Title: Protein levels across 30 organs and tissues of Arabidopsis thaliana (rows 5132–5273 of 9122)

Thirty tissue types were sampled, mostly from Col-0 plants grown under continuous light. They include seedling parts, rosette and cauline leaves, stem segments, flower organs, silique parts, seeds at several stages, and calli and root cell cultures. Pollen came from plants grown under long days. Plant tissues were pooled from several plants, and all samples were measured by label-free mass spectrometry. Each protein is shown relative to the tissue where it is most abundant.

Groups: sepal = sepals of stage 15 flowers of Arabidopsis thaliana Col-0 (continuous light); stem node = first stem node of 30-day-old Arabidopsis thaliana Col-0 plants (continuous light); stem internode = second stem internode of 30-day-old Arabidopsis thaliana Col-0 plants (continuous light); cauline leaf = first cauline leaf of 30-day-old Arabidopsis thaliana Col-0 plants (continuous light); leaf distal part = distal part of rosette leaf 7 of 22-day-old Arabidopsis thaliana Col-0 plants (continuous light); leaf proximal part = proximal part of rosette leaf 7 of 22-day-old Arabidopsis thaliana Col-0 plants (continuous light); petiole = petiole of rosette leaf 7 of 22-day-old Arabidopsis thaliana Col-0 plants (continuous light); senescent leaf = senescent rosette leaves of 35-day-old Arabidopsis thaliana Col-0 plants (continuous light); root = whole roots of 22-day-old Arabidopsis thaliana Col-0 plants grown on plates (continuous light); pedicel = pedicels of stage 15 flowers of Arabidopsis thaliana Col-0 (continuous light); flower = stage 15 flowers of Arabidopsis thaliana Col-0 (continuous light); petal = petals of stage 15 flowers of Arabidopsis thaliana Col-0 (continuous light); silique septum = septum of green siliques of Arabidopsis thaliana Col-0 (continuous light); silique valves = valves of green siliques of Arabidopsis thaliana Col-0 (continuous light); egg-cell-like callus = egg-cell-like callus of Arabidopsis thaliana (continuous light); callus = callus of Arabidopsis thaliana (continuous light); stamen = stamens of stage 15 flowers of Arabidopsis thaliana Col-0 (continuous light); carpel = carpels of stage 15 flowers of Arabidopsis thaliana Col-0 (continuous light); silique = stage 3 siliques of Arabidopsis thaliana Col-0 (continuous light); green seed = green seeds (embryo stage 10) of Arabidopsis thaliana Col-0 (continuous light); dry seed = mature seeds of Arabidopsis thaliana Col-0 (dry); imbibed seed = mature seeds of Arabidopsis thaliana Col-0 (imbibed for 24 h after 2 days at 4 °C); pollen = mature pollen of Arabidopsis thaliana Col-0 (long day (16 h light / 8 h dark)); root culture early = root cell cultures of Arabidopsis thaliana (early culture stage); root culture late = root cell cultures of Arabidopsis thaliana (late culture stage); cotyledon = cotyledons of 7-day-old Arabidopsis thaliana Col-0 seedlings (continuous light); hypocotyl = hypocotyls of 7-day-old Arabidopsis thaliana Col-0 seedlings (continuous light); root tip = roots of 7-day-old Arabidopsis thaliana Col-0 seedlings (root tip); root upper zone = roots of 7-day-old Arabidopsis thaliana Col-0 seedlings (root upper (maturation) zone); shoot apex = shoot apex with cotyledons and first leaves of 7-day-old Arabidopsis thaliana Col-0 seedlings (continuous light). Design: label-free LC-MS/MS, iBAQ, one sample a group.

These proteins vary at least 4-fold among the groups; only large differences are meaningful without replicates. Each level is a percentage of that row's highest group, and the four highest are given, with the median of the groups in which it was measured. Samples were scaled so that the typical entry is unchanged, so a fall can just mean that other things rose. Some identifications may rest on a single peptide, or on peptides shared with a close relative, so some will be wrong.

GET3D (ATPase GET3D, chloroplastic) [Q6DYE4]: senescent leaf (100), cauline leaf (90), imbibed seed (86), leaf proximal part (79), median of 30 (26); CYP82C4 (Xanthotoxin 5-hydroxylase CYP82C4) [Q9SZ46]: root tip (100), root (29), root upper zone (23), senescent leaf (5), median of 25 (<1); SBT3.5 (Subtilisin-like protease SBT3.5) [Q9MAP7]: senescent leaf (100), cauline leaf (35), root upper zone (13), root (12), median of 28 (1); KMS1 (Vacuole membrane protein KMS1) [Q5XF36]: pollen (100), stamen (52), petal (46), root upper zone (27), median of 30 (16); At3g45400 (Exostosin GT47 domain-containing protein) [AT3G45400]: pollen (100), stamen (15), root tip (15), shoot apex (9), median of 30 (4); At5g19150 (ATP-dependent (S)-NAD(P)H-hydrate dehydratase) [Q94AF2]: imbibed seed (100), dry seed (99), egg-cell-like callus (42), callus (36), median of 30 (16); RH35 (DEAD-box ATP-dependent RNA helicase 35) [Q9LU46]: root culture late (100), root culture early (85), sepal (69), shoot apex (61), median of 30 (24); At1g64950 (Cytochrome P450) [AT1G64950]: dry seed (100), imbibed seed (99), sepal (65), senescent leaf (65), median of 30 (14); At1g68185 (Ubiquitin-like superfamily protein) [AT1G68185]: egg-cell-like callus (100), senescent leaf (78), green seed (25), shoot apex (22), median of 30 (5); AHL1 (AT-hook motif nuclear-localized protein 1) [Q8VYJ2]: root culture late (100), callus (72), egg-cell-like callus (69), root culture early (62), median of 29 (5); SCAR4 (Protein SCAR4) [Q5XPJ6]: stem internode (100), silique (39), shoot apex (21), hypocotyl (9), median of 26 (<1); IP5P12 (Type I inositol polyphosphate 5-phosphatase 12) [O80560]: pollen (100), stamen (13), flower (3), petal (2), median of 25 (<1); CYSTM9 (Protein CYSTEINE-RICH TRANSMEMBRANE MODULE 9) [Q9LHJ3]: root tip (100), root culture early (82), root (52), root upper zone (49), median of 20 (5); GSTF4 (Glutathione S-transferase F4) [Q84TK0]: silique septum (100), stem node (48), stem internode (44), pedicel (21), median of 30 (6).
EIF6-1 (Eukaryotic translation initiation factor 6-1) [O22290]: pollen (100), root culture early (33), stamen (20), egg-cell-like callus (6), median of 21 (<1); PVA22 (Vesicle-associated protein 2-2) [B9DHD7]: pollen (100), stem internode (72), silique septum (68), stem node (63), median of 30 (31); At1g64850 (At1g64850/F13O11_15) [AT1G64850]: root culture late (100), pollen (49), egg-cell-like callus (40), stamen (39), median of 30 (11); VPS26A (Vacuolar protein sorting-associated protein 26A) [Q9FJD0]: imbibed seed (100), dry seed (88), green seed (60), stem node (58), median of 30 (30); At4g31350 (Core-2/I-branching beta-1,6-N-acetylglucosaminyltransferase family protein) [AT4G31350]: pollen (100), stamen (14), egg-cell-like callus (10), stem internode (10), median of 29 (4); XTH23 (Probable xyloglucan endotransglucosylase/hydrolase protein 23) [Q38910]: egg-cell-like callus (100), silique valves (96), stamen (80), callus (69), median of 27 (3); At5g50040 (Pectinesterase inhibitor domain-containing protein) [AT5G50040]: pollen (100), stamen (65), flower (9), petiole (6), median of 19 (3); CESA7 (Cellulose synthase A catalytic subunit 7 [UDP-forming]) [Q9SWW6]: stem node (100), stem internode (94), silique valves (10), silique septum (5), median of 29 (1); IMP4 [AT1G63780]: root culture early (100), root culture late (65), egg-cell-like callus (40), dry seed (33), median of 30 (8); At5g24130 (Polypyrimidine tract-binding-like protein) [AT5G24130]: dry seed (100), imbibed seed (98), pollen (35), green seed (35), median of 10 (<1); PME34 (Probable pectinesterase/pectinesterase inhibitor 34) [Q9M3B0]: cotyledon (100), hypocotyl (49), stamen (48), pedicel (47), median of 28 (13); At2g33840 (Tyrosine--tRNA ligase 1, cytoplasmic) [Q8S9J2]: root culture early (100), pollen (77), root culture late (55), callus (49), median of 30 (28); AT5G62360: silique septum (100), petal (48), sepal (37), flower (23), median of 24 (5); PU1 (Pullulanase 1, chloroplastic) [Q8GTR4]: cauline leaf (100), cotyledon (91), leaf proximal part (79), leaf distal part (77), median of 30 (16).
PFK1 (ATP-dependent 6-phosphofructokinase 1) [Q9M0F9]: cotyledon (100), leaf proximal part (69), cauline leaf (65), leaf distal part (61), median of 30 (32); At2g15320 (Leucine-rich repeat (LRR) family protein) [AT2G15320]: silique septum (100), silique valves (45), senescent leaf (43), stem node (39), median of 30 (7); At1g29370 (GBF-interacting protein 1 N-terminal domain-containing protein) [AT1G29370]: root tip (100), root culture early (83), egg-cell-like callus (82), pollen (78), median of 30 (39); RNP1 (Heterogeneous nuclear ribonucleoprotein 1) [Q8W034]: pollen (100), cotyledon (88), root tip (85), root upper zone (76), median of 30 (38); At2g30630 (P-loop containing nucleoside triphosphate hydrolases superfamily protein) [AT2G30630]: pollen (100), stamen (15), flower (3), petal (2), median of 16 (<1); At2g35900 (Mal d 1-associated protein) [AT2G35900]: egg-cell-like callus (100), root culture early (87), root culture late (57), dry seed (29), median of 30 (14); LPAT5 (Probable 1-acyl-sn-glycerol-3-phosphate acyltransferase 5) [Q9LHN4]: pollen (100), petal (33), pedicel (32), stamen (25), median of 23 (<1); At1g51160 (Trafficking protein particle complex subunit) [AT1G51160]: pollen (100), leaf proximal part (63), root tip (63), silique valves (63), median of 30 (47); LECRK41 (L-type lectin-domain containing receptor kinase IV.1) [O80939]: cauline leaf (100), leaf distal part (96), leaf proximal part (92), petiole (56), median of 30 (11); At2g03420 (Uncharacterized protein At2g03420) [AT2G03420]: pedicel (100), silique septum (98), silique valves (86), sepal (68), median of 28 (13); At5g50100 (Uncharacterized protein At5g50100, chloroplastic) [Q8W485]: silique valves (100), silique septum (63), sepal (46), cotyledon (38), median of 30 (15); AtbZIP52 [AT1G06850]: pollen (100), root tip (14), stamen (11), root (8), median of 29 (3); TIM22-3 (Mitochondrial import inner membrane translocase subunit TIM22-3) [Q6NKU9]: leaf proximal part (100), senescent leaf (24), cotyledon (24), silique septum (23), median of 28 (9); AT1G70880: root (100), hypocotyl (89), root upper zone (50), stem node (12), median of 22 (1).
At3g54440 (beta-galactosidase) [AT3G54440]: pollen (100), egg-cell-like callus (71), silique valves (69), senescent leaf (67), median of 30 (38); At4g25040 (CASP-like protein 1F1) [Q9M0L3]: stamen (100), pollen (48), imbibed seed (33), dry seed (25), median of 10 (5); QS (Quinolinate synthase, chloroplastic) [Q9FGS4]: cotyledon (100), egg-cell-like callus (99), root culture late (97), callus (86), median of 30 (25); VTI11 (Vesicle transport v-SNARE 11) [Q9SEL6]: dry seed (100), pollen (84), imbibed seed (60), stamen (42), median of 30 (22); NIFU5 (NifU-like protein 5, mitochondrial) [Q9C8J2]: pollen (100), root culture late (34), silique valves (34), cauline leaf (31), median of 30 (14); At5g25530 (J domain-containing protein) [AT5G25530]: pollen (100), stamen (12), imbibed seed (7), flower (2), median of 15 (<1); AVT6A (Amino acid transporter AVT6A) [Q9LI61]: silique valves (100), silique septum (44), senescent leaf (38), root upper zone (25), median of 30 (6); At4g27120 (DDRGK domain-containing protein 1) [Q94C53]: pollen (100), green seed (55), dry seed (48), imbibed seed (44), median of 30 (18); ARF31 (B3 domain-containing protein At2g36080) [Q8GYJ2]: pollen (100), callus (10), petal (4), silique valves (3), median of 23 (2); At2g01220 (Uncharacterized protein At2g01220) [AT2G01220]: green seed (100), dry seed (86), cauline leaf (63), petal (51), median of 30 (17); At2g38580 (Mitochondrial ATP synthase D chain-related protein) [AT2G38580]: pollen (100), green seed (40), dry seed (36), root tip (34), median of 30 (17); GDU3 (Protein GLUTAMINE DUMPER 3) [Q9FHH5]: imbibed seed (100), root tip (2), root culture late (2), stamen (2), median of 17 (<1); At4g23730 (glucose-6-phosphate 1-epimerase) [AT4G23730]: cauline leaf (100), stem node (75), petiole (70), senescent leaf (68), median of 30 (26); At2g35920 (DExH-box ATP-dependent RNA helicase DExH1) [F4ILR7]: root culture early (100), root culture late (53), egg-cell-like callus (28), callus (21), median of 30 (11).
At3g21540 (Putative WD-repeat protein) [AT3G21540]: root culture early (100), root culture late (54), callus (46), egg-cell-like callus (33), median of 30 (7); SEC6 (Exocyst complex component SEC6) [Q94AI6]: pollen (100), stem internode (47), root culture late (47), egg-cell-like callus (45), median of 30 (30); UGT71C3 (UDP-glycosyltransferase 71C3) [Q9LML7]: callus (100), root culture early (78), senescent leaf (71), root (59), median of 29 (3); GLO4 (Peroxisomal (S)-2-hydroxyacid oxidase GLO4) [Q9LJH5]: imbibed seed (100), dry seed (66), green seed (18), senescent leaf (14), median of 29 (4); AT4G02720: root culture early (100), root culture late (60), carpel (26), callus (25), median of 30 (11); At3g16200 (DNA-directed RNA polymerase subunit beta) [AT3G16200]: pollen (100), stamen (23), green seed (19), root tip (18), median of 30 (11); TMN10 (Transmembrane 9 superfamily member 10) [Q8RWW1]: pollen (100), green seed (91), stamen (34), root tip (29), median of 30 (8); YAO (U3 snoRNP-associated protein-like YAO) [Q9M0V4]: root culture early (100), callus (75), root tip (58), root culture late (57), median of 30 (17); UGT71C5 (UDP-glycosyltransferase 71C5) [Q9FE68]: senescent leaf (100), root (99), hypocotyl (95), root upper zone (88), median of 30 (33); BSK5 (Serine/threonine-protein kinase BSK5) [Q9FIL1]: stem internode (100), stem node (84), silique valves (72), leaf proximal part (60), median of 30 (38); At2g33255 (Haloacid dehalogenase-like hydrolase domain-containing protein At2g33255) [Q8RYE9]: pollen (100), cauline leaf (88), sepal (76), leaf distal part (68), median of 30 (36); ABCC1 (ABC transporter C family member 1) [Q9C8G9]: pollen (100), stamen (72), root upper zone (70), petal (65), median of 30 (35); ZFN1 (Zinc finger CCCH domain-containing protein 33) [Q8GXX7]: pollen (100), silique valves (92), leaf proximal part (69), leaf distal part (68), median of 30 (23); NHL10 (NDR1/HIN1-like protein 10) [Q9SJ52]: silique septum (100), silique valves (81), sepal (75), root (67), median of 30 (30).
CpNIFS3 (Probable L-cysteine desulfhydrase, chloroplastic) [Q3E6S9]: imbibed seed (100), dry seed (77), egg-cell-like callus (61), root culture late (61), median of 30 (23); At2g25670 ((thale cress) hypothetical protein) [AT2G25670]: imbibed seed (100), dry seed (84), pollen (80), root upper zone (71), median of 30 (30); ARAD1 (Probable arabinosyltransferase ARAD1) [Q6DBG8]: pollen (100), stem node (26), stamen (26), stem internode (25), median of 30 (14); PRK6 (Pollen receptor-like kinase 6) [Q3E991]: pollen (100), stamen (18), flower (3), petal (3), median of 19 (1); At5g48370 (HotDog ACOT-type domain-containing protein) [AT5G48370]: pollen (100), senescent leaf (51), sepal (39), cauline leaf (36), median of 30 (19); TET4 (Tetraspanin-4) [Q9LSS4]: dry seed (100), imbibed seed (34), green seed (4), pollen (3), median of 15 (<1); COG8 (Conserved oligomeric Golgi complex subunit 8) [Q84K25]: pollen (100), green seed (33), egg-cell-like callus (29), stem node (26), median of 30 (17); At1g45150 (Alpha-1,6-mannosyl-glycoprotein 2-beta-N-acetylglucosaminyltransferase) [AT1G45150]: imbibed seed (100), dry seed (48), egg-cell-like callus (34), green seed (30), median of 30 (13); COG2 (Conserved oligomeric Golgi complex subunit 2) [F4JRR1]: pollen (100), stem internode (29), stamen (24), pedicel (23), median of 30 (16); At1g16760 (RING-type E3 ubiquitin transferase) [AT1G16760]: pollen (100), stamen (16), flower (3), petal (2), median of 22 (<1); HGL1 [AT3G23640]: imbibed seed (100), green seed (83), dry seed (81), callus (48), median of 30 (20); AT4G22720: root culture early (100), root culture late (67), callus (56), egg-cell-like callus (51), median of 30 (33); CYP76C7 [AT3G61040]: imbibed seed (100), dry seed (80), leaf distal part (5), leaf proximal part (4), median of 27 (<1); LESV (Protein LIKE EARLY STARVATION, chloroplastic) [Q5EAH9]: cotyledon (100), root culture late (83), pedicel (83), sepal (83), median of 30 (45).
OPR2 (12-oxophytodienoate reductase 2) [Q8GYB8]: root tip (100), silique valves (93), root upper zone (80), root (65), median of 30 (9); UEV1A (Ubiquitin-conjugating enzyme E2 variant 1A) [Q93YP0]: pollen (100), leaf distal part (32), cotyledon (31), petiole (30), median of 30 (14); SAT5 (Serine acetyltransferase 5) [Q42538]: stem node (100), root (85), root upper zone (73), stem internode (70), median of 30 (30); At4g38930 (Ubiquitin fusion degradation UFD1 family protein) [AT4G38930]: egg-cell-like callus (100), imbibed seed (72), dry seed (59), root culture early (50), median of 30 (28); At3g12080 (Uncharacterized protein At3g12080) [AT3G12080]: shoot apex (100), leaf distal part (86), cotyledon (80), leaf proximal part (61), median of 30 (4); At4g38040 (AT4G38040 protein) [AT4G38040]: petal (100), pollen (97), stamen (78), dry seed (61), median of 30 (21); At3g10530 (BING4 C-terminal domain-containing protein) [AT3G10530]: root culture early (100), cotyledon (99), root culture late (42), root tip (36), median of 30 (7); TOM20-3 (Mitochondrial import receptor subunit TOM20-3) [P82874]: root culture late (100), root culture early (95), egg-cell-like callus (80), root tip (55), median of 30 (30); GPX4 (Probable glutathione peroxidase 4) [Q8L910]: pollen (100), stamen (22), flower (3), sepal (3), median of 10 (1); At5g02890 (HXXXD-type acyl-transferase family protein) [AT5G02890]: petal (100), silique septum (90), sepal (77), callus (57), median of 30 (28); XCP1 (Cysteine protease XCP1) [O65493]: stem internode (100), root tip (49), stem node (32), root (26), median of 26 (10); P4H9 (Probable prolyl 4-hydroxylase 9) [Q8VZJ7]: silique valves (100), green seed (93), dry seed (90), stamen (83), median of 30 (48); SR1IP1 (BTB/POZ domain-containing protein SR1IP1) [Q66GP0]: leaf proximal part (100), leaf distal part (68), cotyledon (67), cauline leaf (64), median of 30 (6); PRN2 (Pirin-like protein 2) [Q9ZW82]: root culture early (100), silique valves (83), silique septum (80), egg-cell-like callus (73), median of 30 (17).
At5g05965 (Uncharacterized protein) [AT5G05965]: green seed (100), imbibed seed (46), dry seed (44), callus (4), median of 16 (<1); CID11 (Polyadenylate-binding protein-interacting protein 11) [Q9LPI5]: imbibed seed (100), dry seed (94), green seed (62), root tip (47), median of 30 (20); PPC4-2 (Probable protein phosphatase 2C 21) [O81716]: cotyledon (100), cauline leaf (94), senescent leaf (90), stem node (89), median of 30 (51); At5g28040 (Probable transcription factor At5g28040) [F4K5T4]: petal (100), egg-cell-like callus (81), carpel (74), stamen (74), median of 30 (40); COV1 (Protein CONTINUOUS VASCULAR RING 1) [F4IUE7]: green seed (100), imbibed seed (79), dry seed (66), stem internode (59), median of 30 (41); NDA2 (Internal alternative NAD(P)H-ubiquinone oxidoreductase A2, mitochondrial) [O80874]: senescent leaf (100), callus (73), pollen (63), silique valves (41), median of 30 (13); SCPL5 (Serine carboxypeptidase-like 5) [Q9CAU2]: green seed (100), dry seed (70), imbibed seed (35), leaf distal part (4), median of 27 (1); WEL3 (Protein WEAK CHLOROPLAST MOVEMENT UNDER BLUE LIGHT-like 3) [Q9FMN1]: pollen (100), stamen (8), silique septum (7), root tip (4), median of 28 (<1); At4g15930 (Dynein light chain) [AT4G15930]: dry seed (100), stem internode (29), imbibed seed (27), green seed (26), median of 29 (13); At5g02740 (Uncharacterized protein At5g02740) [AT5G02740]: egg-cell-like callus (100), root tip (98), root culture late (87), root culture early (79), median of 30 (26); UBC35 (Ubiquitin-conjugating enzyme E2 35) [Q94A97]: pollen (100), cotyledon (44), leaf distal part (32), senescent leaf (32), median of 30 (11); PMEI2 (Pectinesterase inhibitor 2) [Q9LUV1]: pollen (100), stamen (19), petal (5), sepal (3), median of 12 (1); ITPK4 (Inositol 1,3,4-trisphosphate 5/6-kinase 4) [O80568]: imbibed seed (100), dry seed (93), pollen (91), root culture late (64), median of 30 (27); CXE2 (Probable carboxylesterase 2) [Q9SX78]: root upper zone (100), root (81), root tip (64), egg-cell-like callus (39), median of 29 (3).
DRP2A (Dynamin-2A) [Q9SE83]: pollen (100), senescent leaf (59), stem internode (48), stem node (45), median of 30 (27); GSTU1 (Glutathione S-transferase U1) [Q9ZW30]: callus (100), silique valves (88), root tip (74), root (49), median of 27 (3); AGD8 (Probable ADP-ribosylation factor GTPase-activating protein AGD8) [Q8H100]: stem internode (100), stem node (93), pollen (65), petiole (57), median of 30 (35); PAHX (Phytanoyl-CoA dioxygenase) [Q9ZVF6]: senescent leaf (100), root (80), root upper zone (73), dry seed (70), median of 30 (48); AT3G54150: root culture late (100), callus (76), egg-cell-like callus (47), root culture early (17), median of 28 (<1); At4g31860 (Probable protein phosphatase 2C 60) [Q9SZ53]: imbibed seed (100), pollen (59), dry seed (54), silique valves (28), median of 30 (7); At3g13150 (Pentatricopeptide repeat-containing protein At3g13150) [Q9LK58]: egg-cell-like callus (100), root culture early (80), root culture late (58), callus (46), median of 30 (11); RPL2-N (Large ribosomal subunit protein uL2mz, N-terminal part) [P93311]: root culture early (100), root tip (97), root upper zone (72), callus (71), median of 30 (17); NPF5.1 (Protein NRT1/ PTR FAMILY 5.1) [Q8VZR7]: green seed (100), cauline leaf (92), silique valves (79), dry seed (38), median of 27 (5); ABCC10 (ABC transporter C family member 10) [Q9LYS2]: silique valves (100), silique septum (29), sepal (28), pollen (11), median of 29 (2); At5g20470 (Myosin XI-K headless derivative) [AT5G20470]: imbibed seed (100), dry seed (62), green seed (9), stem internode (2), median of 21 (<1); IPI:F1: dry seed (100), cotyledon (89), leaf distal part (77), leaf proximal part (72), median of 30 (25); RH29 (Putative DEAD-box ATP-dependent RNA helicase 29) [O49289]: root culture late (100), root culture early (97), root tip (26), egg-cell-like callus (25), median of 30 (5); PEX4 (Protein PEROXIN-4) [Q8LGF7]: pollen (100), root culture early (85), stamen (74), carpel (73), median of 30 (46).
CYP71B15 (Bifunctional dihydrocamalexate synthase/camalexin synthase) [Q9LW27]: senescent leaf (100), leaf proximal part (16), petiole (12), root tip (11), median of 30 (3); NAPRT2 (Nicotinate phosphoribosyltransferase 2) [Q84WV8]: pollen (100), cauline leaf (40), silique valves (33), stamen (32), median of 30 (16); PIRL3 (Plant intracellular Ras-group-related LRR protein 3) [Q8W4Q3]: pollen (100), root culture late (21), root culture early (19), dry seed (13), median of 30 (5); At4g20150 (Excitatory amino acid transporter) [AT4G20150]: pollen (100), silique septum (70), imbibed seed (67), stem node (67), median of 30 (42); At3g19320 (Leucine-rich repeat (LRR) family protein) [AT3G19320]: cauline leaf (100), leaf proximal part (83), petiole (77), leaf distal part (70), median of 29 (3); At3g05100 (Methyltransferase type 12 domain-containing protein) [AT3G05100]: pollen (100), petiole (36), shoot apex (32), cotyledon (31), median of 30 (16); CSP3 (Cold shock domain-containing protein 3) [Q94C69]: egg-cell-like callus (100), leaf proximal part (84), silique septum (76), root culture early (75), median of 30 (46); At5g44730 ((thale cress) hypothetical protein) [AT5G44730]: callus (100), root culture late (89), egg-cell-like callus (67), sepal (55), median of 30 (22); CTPA2 (Carboxyl-terminal-processing peptidase 2, chloroplastic) [O23614]: cauline leaf (100), silique valves (100), cotyledon (97), leaf proximal part (83), median of 30 (19); At1g70570 (Anthranilate phosphoribosyltransferase) [AT1G70570]: cauline leaf (100), callus (86), dry seed (75), silique valves (72), median of 30 (48); AT5G59840: pollen (100), green seed (76), dry seed (64), stamen (31), median of 30 (19); At1g75220 (Sugar transporter ERD6-like 6) [Q9FRL3]: silique valves (100), cauline leaf (50), dry seed (45), cotyledon (44), median of 30 (29); At4g35785 (RNA-binding (RRM/RBD/RNP motifs) family protein) [AT4G35785]: silique septum (100), root tip (85), silique valves (83), petal (83), median of 30 (47); PAO2 (Polyamine oxidase 2) [Q9SKX5]: silique valves (100), silique septum (94), stamen (33), pollen (32), median of 30 (8).
At2g30930 (Expressed protein) [AT2G30930]: root tip (100), cotyledon (59), senescent leaf (49), root upper zone (44), median of 28 (15); RPT4B (26S proteasome regulatory subunit S10B homolog B) [Q9MAK9]: cotyledon (100), dry seed (73), pollen (71), shoot apex (49), median of 30 (19).